Serum metabolites in human liver cirrhosis with and without hepatocellular carcinoma (negative-mode LC-MS)

Serum was taken from adult patients with liver cirrhosis. Some had developed hepatocellular carcinoma (HCC), the main primary liver cancer, which often arises in a cirrhotic liver. Others had remained free of cancer for at least six months. Small molecules were profiled by reverse-phase liquid chromatography with time-of-flight mass spectrometry in negative ion mode, and the ions that best separated the two groups were then given putative identities.

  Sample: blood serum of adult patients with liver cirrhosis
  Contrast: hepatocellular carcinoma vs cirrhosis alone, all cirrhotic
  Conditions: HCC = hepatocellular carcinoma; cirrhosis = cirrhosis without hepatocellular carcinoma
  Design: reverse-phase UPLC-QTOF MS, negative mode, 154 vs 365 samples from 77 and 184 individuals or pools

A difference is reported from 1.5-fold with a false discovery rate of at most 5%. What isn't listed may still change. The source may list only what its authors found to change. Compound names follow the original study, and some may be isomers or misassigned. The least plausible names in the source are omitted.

Of 5 compounds tested, none was higher and 1 lower in “HCC” than in “cirrhosis”.

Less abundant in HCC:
  Glycochenodeoxycholic acid 3-sulfate; 1.5×

Glycochenodeoxycholic acid 3-sulfate, a sulfated glycine-conjugated bile acid, is lower in the serum of patients with HCC than in cirrhosis alone. The compounds tested were a short list already chosen from a wider untargeted survey as candidate markers, not a full profile. Each serum sample appears to have been measured twice, so the replicate columns are partly repeat runs, not all independent samples. Patients with cancer may also differ from the cirrhotic controls in liver function and disease severity, which affect circulating bile acids.